**Lipids of mouse gastrocnemius muscle 14 days after cardiotoxin injury (negative ion mode)**

Cardiotoxin, a snake venom toxin, was injected into the gastrocnemius of wild-type male mice. It destroys myofibers, which the muscle then rebuilds from its stem cells with help from immune cells and fibro-adipogenic progenitors. The whole muscle was taken two weeks later, during late regeneration, and its lipids were extracted and analysed by reverse-phase LC-MS/MS in negative ion mode. These mice were the controls in a study of gasdermin E, a pore-forming protein that executes pyroptotic cell death. Contrary to the usual view that pyroptosis aggravates sterile injury, the study found that mice lacking gasdermin E regenerated muscle poorly and accumulated more intramuscular fat.

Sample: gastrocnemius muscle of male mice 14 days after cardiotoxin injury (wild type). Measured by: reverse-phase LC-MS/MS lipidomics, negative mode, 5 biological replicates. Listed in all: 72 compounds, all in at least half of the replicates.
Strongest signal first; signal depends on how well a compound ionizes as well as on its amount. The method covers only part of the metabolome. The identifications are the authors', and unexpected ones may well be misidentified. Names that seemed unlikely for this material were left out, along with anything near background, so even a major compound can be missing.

PC 16:0_20:4; PI 18:0_20:4; PC 18:0_18:2; PE P-16:0/22:6; PE 18:0_20:4; PC 16:0_16:1; PG 16:0_18:1; PC 18:0_20:4; PE 18:0_18:2; PC 18:1_18:2; FA 18:1; PC 18:0_22:6; PC 16:1_18:2; Palmitic acid; PI 18:0_22:6; PC 16:0_18:2; PE P-18:1/20:4; FA 20:4; PI 16:0_18:1; PC 18:2_22:6; PE P-18:1/18:1; PE 18:0_22:5; PE 18:0_22:4; PG 18:0_18:2.
PC 16:0_22:4; PE 16:0_18:2; PC 14:0_16:0; PE 16:0_20:4; PC 18:1_22:6; LPC 18:0; PC 16:0_18:0; FA 22:6; PE P-18:0/20:4; PE P-18:0/22:5; PC 16:1_20:4; PC 18:0_20:3; PG 16:0_18:2; PI 16:0_20:4; PC 18:0_22:5; PI 16:0_18:2; PE P-16:0/18:2; FA 16:1; PE 16:0_22:4; PS 18:0_20:4; PI 18:1_18:2; LPC 18:2; PS 18:0_18:1; PC 18:0_22:4.
PS 18:0_18:2; PI 18:0_22:4; PI 18:0_20:3; PS 18:0_22:4; FA 18:3; PC P-16:0/20:4; FA 22:5; FA 20:1; FA 22:4; LPE 22:4; FA 20:5; FA 20:3; LPC 16:1; PI 18:1_18:1; PE 16:0_16:1; PG 18:2_18:2; Cer 18:1;O2/18:0; LPC 20:4; FA 20:2; LPE 16:1; LPI 18:0; LPC 14:0; PC O-16:0/22:5; LPC 22:5.

The top of this list is made up of membrane glycerophospholipids, and many carry polyunsaturated chains, such as PI 18:0_20:4, PE 18:0_20:4 and the docosahexaenoyl plasmalogen PE P-16:0/22:6. Negative ion mode favours anionic and zwitterionic phospholipids and free fatty acids, so triacylglycerols do not appear here. The sample is whole injured muscle, which also contains blood, connective tissue and infiltrating fat.